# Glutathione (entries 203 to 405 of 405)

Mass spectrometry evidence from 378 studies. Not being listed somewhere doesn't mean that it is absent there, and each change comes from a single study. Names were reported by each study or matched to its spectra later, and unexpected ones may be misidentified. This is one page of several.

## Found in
- colon (Macaca fascicularis) | 1 study
- cultured cells (Mesotaenium endlicherianum) | 1 study
- glioblastoma (Mus musculus) | 1 study
- chondrocytes (Mus musculus) | 1 study
- duodenal contents (Mus musculus) | 1 study
- jejunal contents (Mus musculus) | 1 study
- ileal contents (Mus musculus) | 1 study
- colon contents (Mus musculus) | 1 study
- enthesis interstitial fluid (Mus musculus) | 1 study
- brown adipocytes (Mus musculus) | 1 study
- hematopoietic stem cells (Mus musculus) | 1 study
- testis (Mus musculus) | 1 study
- placenta (Mus musculus) | 1 study
- B16 cells (Mus musculus) | 1 study
- tumor-associated macrophages (Mus musculus) | 1 study
- femur (Mus musculus) | 1 study
- MPC-5 cells (Mus musculus) | 1 study
- heart left ventricle (Mus musculus) | 1 study
- group 2 innate lymphoid cells (Mus musculus) | 1 study
- Kupffer cells (Mus musculus) | 1 study
- hepatocellular carcinoma (Mus musculus) | 1 study
- mammary tumor (Mus musculus) | 1 study
- jejunum (Mus musculus) | 1 study
- medial prefrontal cortex (Mus musculus) | 1 study
- frontal lobe (Mus musculus) | 1 study
- 4T1 tumor (Mus musculus) | 1 study
- KPC cells (Mus musculus) | 1 study
- MSIE cells (Mus musculus) | 1 study
- liver tumor (Mus musculus) | 1 study
- CD4+ T cells (Mus musculus) | 1 study
- subcutaneous adipose tissue (Mus musculus) | 1 study
- proximal tubular epithelial cells (Mus musculus) | 1 study
- J2 macrophages (Mus musculus) | 1 study
- J2 macrophages (Mus musculus with Cowpox virus) | 1 study
- stomach (Mus musculus) | 1 study
- NIH-3T3 cells (Mus musculus) | 1 study
- heart ventricle (Mus musculus) | 1 study
- lens (Mus musculus) | 1 study
- lens fiber cells (Mus musculus) | 1 study
- epididymal white adipose tissue (Mus musculus) | 1 study
- visceral white adipose tissue (Mus musculus) | 1 study
- CD8-positive T cells (Mus musculus) | 1 study
- forebrain (Mus musculus with Toxoplasma gondii) | 1 study
- embryonic stem cells (Mus musculus) | 1 study
- prostate (Mus musculus) | 1 study
- B cells (Mus musculus) | 1 study
- entorhinal cortex (Mus musculus) | 1 study
- primary visual cortex (Mus musculus) | 1 study
- uterus (Mus musculus) | 1 study
- macrophages (Mus musculus) | 1 study
- striatum (Mus musculus) | 1 study
- bone marrow stromal cells (Mus musculus) | 1 study
- bone marrow monocytes (Mus musculus) | 1 study
- leaf (Nicotiana benthamiana) | 1 study
- blood serum (Oreochromis niloticus) | 1 study
- longissimus dorsi muscle (Oryctolagus cuniculus) | 1 study
- abdominal aorta (Oryctolagus cuniculus) | 1 study
- rhizome (Paris polyphylla) | 1 study
- cultured cells (Pasteurella multocida) | 1 study
- mycelium (Penicillium italicum) | 1 study
- leaf (Piper sarmentosum) | 1 study
- root (Piper sarmentosum) | 1 study
- stem (Piper sarmentosum) | 1 study
- fruiting body (Pleurotus geesteranus) | 1 study
- cultured cells (Prochlorococcus marinus) | 1 study
- cultured cells (Raphidocelis subcapitata) | 1 study
- blood plasma (Rattus norvegicus) | 1 study
- brain (Rattus norvegicus) | 1 study
- colon (Rattus norvegicus) | 1 study
- blood serum (Rattus norvegicus) | 1 study
- myocardium (Rattus norvegicus) | 1 study
- trigeminal nucleus caudalis (Rattus norvegicus) | 1 study
- left ventricle (Rattus norvegicus) | 1 study
- INS-1 cells (Rattus norvegicus) | 1 study
- hepatocytes (Rattus norvegicus) | 1 study
- CTX TNA2 cells (Rattus norvegicus) | 1 study
- NRK-49F cells (Rattus norvegicus) | 1 study
- cultured cells (Ruegeria pomeroyi) | 1 study
- bark (Salix integra) | 1 study
- bark (Salix miyabeana) | 1 study
- flower (Salix songarica) | 1 study
- leaf (Salix songarica) | 1 study
- bark (Salix × jiangsuensis) | 1 study
- cultured cells (Schizosaccharomyces pombe) | 1 study
- intestine (Seriola dumerili) | 1 study
- midgut (Sesamia inferens) | 1 study
- leaf (Solanum habrochaites) | 1 study
- glandular trichome (Solanum habrochaites) | 1 study
- fruit (Solanum lycopersicum) | 1 study
- leaf (Solanum lycopersicum) | 1 study
- glandular trichome (Solanum lycopersicum) | 1 study
- whole plant (Spirodela polyrhiza) | 1 study
- cultured cells (Streptococcus pneumoniae) | 1 study
- cultured cells (Streptococcus pyogenes) | 1 study
- biceps femoris muscle (Sus scrofa) | 1 study
- jejunum (Sus scrofa) | 1 study
- cultured cells (Synechococcus sp.) | 1 study
- fruiting body (Tremella fuciformis) | 1 study
- anther (Triticum aestivum with Fusarium graminearum) | 1 study
- grain (Triticum aestivum) | 1 study
- berry (Vitis vinifera) | 1 study
- leaf (Zea mays) | 1 study
- enrichment culture (microbial community) | 1 study

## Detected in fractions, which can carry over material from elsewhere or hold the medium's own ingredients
- cultured cells, culture medium (Enterococcus faecium) | 2 studies
- coral reef seawater, dissolved fraction (microbial community) | 2 studies
- cultured cells, extracellular vesicles (Alicyclobacillus acidoterrestris) | 1 study
- cultured cells, culture medium (Aspergillus fumigatus) | 1 study
- cultured cells, culture medium (Bacillus subtilis) | 1 study
- cultured cells, culture medium (Bifidobacterium animalis) | 1 study
- PANC-1 cells, culture medium (Homo sapiens) | 1 study
- glioblastoma stem cells, culture medium (Homo sapiens) | 1 study
- glioblastoma stem cells, culture medium (Homo sapiens with Rattus norvegicus) | 1 study
- HCE-T cells, culture medium (Homo sapiens) | 1 study
- cultured cells, culture medium (Lacticaseibacillus rhamnosus) | 1 study
- cultured cells, culture medium (Lactobacillus fermentum) | 1 study
- proximal colon, mucus (Mus musculus) | 1 study
- mid colon, mucus (Mus musculus) | 1 study
- distal colon, mucus (Mus musculus) | 1 study
- brain organoids, culture medium (Rattus norvegicus) | 1 study
- seawater, dissolved fraction (microbial community) | 1 study
- coral reef seawater, dissolved organic matter (microbial community) | 1 study

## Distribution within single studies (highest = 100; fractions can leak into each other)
- Capsicum annuum: pericarp 100, seed 96, placenta 72, calyx 61, down to fruit stalk 46

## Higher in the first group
- cisplatin-resistant human A2780/DDP ovarian cancer cells | cisplatin (10 µM, 24 h) vs control | 2x (n=3)
- mouse B16 melanoma cells | DFMO vs untreated | 1.9x (n=7)
- blood serum of BALB/c mice | co-housed with pet store mice (4 weeks) vs specific pathogen-free, BALB/c | 2.6x (n=6)
- cultured bloodstream-form Trypanosoma brucei Lister 427 cells | acoziborole vs untreated, wild-type cells | 1.8x (n=4)
- splenic CD8+ T cells from 8-week-old C57BL/6J mice, cultured in vitro | 12 h activation vs naive (0 h) | 8.7x (n=3)
- splenic CD8+ T cells from 8-week-old C57BL/6J mice, cultured in vitro | 24 h activation vs naive (0 h) | 24x (n=3)
- splenic CD8+ T cells from 8-week-old C57BL/6J mice, cultured in vitro | 48 h activation vs naive (0 h) | 14x (n=3)
- splenic CD8+ T cells from 8-week-old C57BL/6J mice, cultured in vitro | 96 h after activation vs naive (0 h) | 7.5x (n=3)
- conditioned MRS medium of Lacticaseibacillus rhamnosus M2b cultures | uric acid (6400 µmol/L, 48 h) vs MRS medium alone | 4x (n=6)
- Candida glabrata cells cultured in DMEM for 3 h | 1 mM L-asparagine vs unsupplemented, both ASN2 deletion | 8.4x (n=6)
- Schizosaccharomyces pombe 972 h- cells grown in EMM2 minimal medium | 0.08% glucose vs 2% glucose | 1.6x (n=3)
- Schizosaccharomyces pombe 972 h- cells grown in EMM2 minimal medium | 0.1% glucose vs 2% glucose | 1.7x (n=3)
- Streptococcus pneumoniae D39 cells grown in chemically defined medium | spxB mutant vs wild type | 60x (n=6)
- Streptococcus pneumoniae D39 cells grown in chemically defined medium | lctO mutant vs wild type | 14x (n=6)
- Streptococcus pneumoniae D39 cells grown in chemically defined medium | spxB lctO double mutant vs wild type | 520x (n=6)
- cells of the diatom Coscinodiscus radiatus RCC 7277 (intracellular metabolites) | Marinobacter sp. CS1 filtrate vs control medium, young cells | 29x (n=5)
- cells of the diatom Coscinodiscus radiatus RCC 7277 (intracellular metabolites) | Mameliella sp. CS4 filtrate vs control medium, young cells | 5.2x (n=5)
- embryos of developing Juglans mandshurica fruit | 70 vs 30 days after pollination | 19x (n=3)
- groats of field-grown oat (Avena sativa) cultivars Balado, Gerald, Mascani and Tardis | 250 vs 0 kg N/ha applied nitrogen, ADAS Rosemaund 2014 | 1.8x (n=7)
- mature unmilled grains of Asian rice (Oryza sativa) varieties | black rice varieties vs brown rice varieties | 7.7x (n=4)
- mature unmilled grains of Asian rice (Oryza sativa) varieties | red rice varieties vs brown rice varieties | 8.3x (n=4)
- dehusked grain of Hassawi red rice (Oryza sativa) | hd4 mutant vs wild type | 3.3x (n=3)
- dehusked grain of Hassawi red rice (Oryza sativa) | multiplex Hd2/Hd4/Hd5/GS3/GN1a/Sd1 mutant vs wild type | 1.6x (n=3)
- human H9 embryonic stem cells | PRODH knockdown vs scrambled shRNA, primed state | 2x (n=6)
- hearts of 15-week-old male FVB mice | ErbB2 knock-in plus ERRα knockout vs wild type | 2.1x (n=8)
- hearts of 15-week-old male FVB mice | ErbB2 knock-in plus ERRα knockout vs ErbB2 knock-in alone | 1.5x (n=8)
- lenses of wild-type C57BL/6J mice | postnatal day 3 vs embryonic day 18 | 1.6x (n=4)
- liver of mouse embryos in late gestation | embryonic day 19.5 vs 15.5 | 1.7x (n=6)
- liver of male C57BL/6J mice | carbon tetrachloride-induced acute liver injury vs olive oil control | 2x (n=7)
- immortalized mouse small intestinal epithelial (MSIE) cells | 2 mM butyrate (2 days) vs untreated | 4x (n=4)
- kernels of Chinese chestnut (Castanea mollissima) nuts stored at 2 °C | 6 months vs 0 months of storage at 2 °C, cultivar Yanlong | 1.7x (n=3)
- kernels of Chinese chestnut (Castanea mollissima) nuts stored at 2 °C | 6 months vs 0 months of storage at 2 °C, cultivar Yanshanzaofeng | 4.1x (n=3)
- cultured Leishmania mexicana M379 promastigotes | amphotericin B-resistant line A vs parental wild type | 2.4x (n=4)
- cultured Leishmania mexicana M379 promastigotes | amphotericin B-resistant line D vs parental wild type | 2.6x (n=4)
- dorsolateral prostate lobes of 24-week-old FVB mice | high-fat diet vs control diet, both wild type | 4.2x (n=6)
- mucus layer scraped from the proximal colon of mice | 4-day antibiotics vs untreated, proximal colon | 2.8x (n=8)
- roots of Cucurbita pepo cv. Xinhu 105 seedlings | hydrogen-rich water vs water, both with 200 mM NaCl (1 day) | 1.5x (n=3)
- mature grains of Amaranthus cruentus | cultivar Hopi Red Dye vs Golden Giant | 1.9x (n=3)
- whole 11-day-old Arabidopsis thaliana Col-0 seedlings grown on agar plates | 2-day recovery after heat vs unstressed control | 4.5x (n=3)
- skin biopsies from the lower leg of older human adults | acute wound edge day 1 vs unwounded skin | 2.7x (n=13)
- skin biopsies from the lower leg of older human adults | acute wound edge day 7 vs unwounded skin | 2.6x (n=13)
- skin biopsies from the lower leg of older human adults | chronic venous ulcer edge vs unwounded skin | 2.2x (n=9)

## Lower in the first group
- human T cells expanded in culture from peripheral blood mononuclear cells after anti-CD3/CD28 activation | 10 mM lactic acid vs control medium (12 days) | 3.4x (n=4)
- anthers of Triticum aestivum plants at flowering | Fusarium graminearum co-culture 24 h vs 0 h | 62x (n=3)
- axenic amastigotes of Leishmania mexicana | HD871-1 (36 h) vs DMSO vehicle | 2.7x (n=4)
- human blood serum | chronic hepatitis B immune active phase vs healthy | 1.6x (n=12)
- cultured bloodstream-form Trypanosoma brucei Lister 427 cells | acoziborole-resistant vs wild type, both with acoziborole | 2x (n=4)
- brain of rats | middle cerebral artery occlusion stroke vs sham surgery | 1.9x (n=6)
- colon tissue of male C57BL/6 mice | DSS-induced colitis vs healthy control | 70x (n=6)
- brain heart infusion broth culture medium of Fusobacterium mortiferum ATCC 25557 | broth after Fusobacterium mortiferum growth vs uninoculated broth | 1.5x (n=4)
- Candida glabrata cells cultured in DMEM for 3 h | ASN2 deletion vs wild type | 7.8x (n=6)
- LB broth culture supernatant for Sphingomonas paucimobilis | Sphingomonas paucimobilis-conditioned vs uninoculated LB medium | 5.5x (n=3)
- cells of Streptococcus pyogenes strain SP444 (M4) | pooled human serum vs RPMI 1640 medium | 2.2x (n=6)
- Schizosaccharomyces pombe 972 h- cells grown in EMM2 minimal medium | 0% glucose (fasting) vs 2% glucose | 6500x (n=3)
- Schizosaccharomyces pombe 972 h- cells grown in EMM2 minimal medium | 0.02% glucose (starvation) vs 2% glucose | 6.5x (n=3)
- Schizosaccharomyces pombe 972 h- cells grown in EMM2 minimal medium | 0.03% glucose vs 2% glucose | 1.8x (n=3)
- Escherichia coli K-12 cells grown in shake flasks | succinate vs glucose as carbon source | 1.5x (n=3)
- Escherichia coli K-12 cells grown in shake flasks | stationary phase (3 d) vs exponential phase, on glucose | 6.5x (n=3)
- cells of the diatom Coscinodiscus radiatus RCC 7277 (intracellular metabolites) | Marinobacter sp. CS1 filtrate vs control medium, old cells | 7x (n=5)
- cells of the diatom Coscinodiscus radiatus RCC 7277 (intracellular metabolites) | Mameliella sp. CS4 filtrate vs control medium, old cells | 6.7x (n=5)
- Salmonella enterica serovar Typhimurium CICC21484 cells grown in LB to exponential phase | sarafloxacin-resistant vs susceptible strain evolved from the same parent | 1.6x (n=6)
- Salmonella enterica serovar Typhimurium CICC21484 cells grown in LB to exponential phase | sarafloxacin-resistant vs sarafloxacin-susceptible line | 3.5x (n=6)
- duodenal contents of male C57BL/6 mice | 30% alcohol (8 weeks) vs no alcohol | 34x (n=6)
- immortalized mouse embryonic fibroblasts (Pkm2 floxed, Cre-ER) | Pkm2 knockout (4-hydroxytamoxifen-induced Cre-ER) vs wild type | 2.5x (n=4)
- forewings of adult Lycorma delicatula spotted lanternflies | blue vs brown forewing form | 1.5x (n=6)
- human Hep-G2 hepatoblastoma cells | 3-bromopyruvate (2 h) vs water vehicle | 2.9x (n=4)
- porcine immature Sertoli cells | chloroquine (20 µM, 36 h) vs untreated | 7.7x (n=4)
- surface-sterilized leaves of field-grown Camellia sinensis (cultivar Zhuyeqi) tea plants | post-herbivory (6 weeks after leaf beetle feeding) vs no herbivory | 11x (n=3)
- leaves of Zea mays B73 seedlings | 48 h re-watering vs 96 h PEG-6000 osmotic stress | 1.6x (n=3)
- liver of mice | high-fat diet vs control diet (17 weeks), Klb floxed mice | 3.7x (n=6)
- kernels of Chinese chestnut (Castanea mollissima) nuts stored at 2 °C | browning-resistant Yanshanzaofeng vs browning-susceptible Yanlong, at harvest | 1.9x (n=3)
- ovaries of female Jining Gray goats | 2 months old vs newborn | 2.4x (n=5)
- placenta of mouse embryos in late gestation | embryonic day 19.5 vs 15.5 | 6.7x (n=6)
- dorsolateral prostate lobes of 24-week-old FVB mice | Hi-MYC vs wild type, both on control diet | quantified only in WT control diet (n=6)
- dorsolateral prostate lobes of 24-week-old FVB mice | Hi-MYC vs wild type, both on high-fat diet | quantified only in WT high-fat diet (n=6)
- mouse RAW 264.7 macrophage cells | LPS (1 µg/ml, 24 h) vs vehicle | 2.7x (n=7)
- mouse RAW 264.7 macrophage cells | DMXAA (16 h) vs unstimulated | 4.4x (n=3)
- roots of Cucurbita pepo cv. Xinhu 105 seedlings | 200 mM NaCl vs water (1 day) | 1.6x (n=3)
- human glioblastoma UVW cells expressing the noradrenaline transporter | 2-deoxyglucose plus metformin (24 h) vs untreated | 1.8x (n=4)

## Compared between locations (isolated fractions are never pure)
- Capsicum annuum | calyx vs pericarp | 1.7x lower (n=3)
- Salix songarica | flower vs leaf, both from Shihezi | 8.3x lower (n=3)